== Nicotianoside III ==

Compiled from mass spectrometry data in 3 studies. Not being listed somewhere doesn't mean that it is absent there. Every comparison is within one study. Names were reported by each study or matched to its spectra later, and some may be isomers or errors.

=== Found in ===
* frass (Manduca sexta) | 1 study
* shoot (Nicotiana attenuata) | 1 study
* leaf (Nicotiana attenuata) | 1 study
* shoot (Nicotiana tabacum) | 1 study

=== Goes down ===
* leaves of 42-day-old elongated Nicotiana attenuata plants; GGPPS silencing vs wild type: 19-fold (n=5)
* leaves of 42-day-old elongated Nicotiana attenuata plants; UGT91T1 silencing vs wild type: quantified only in wild type (n=5)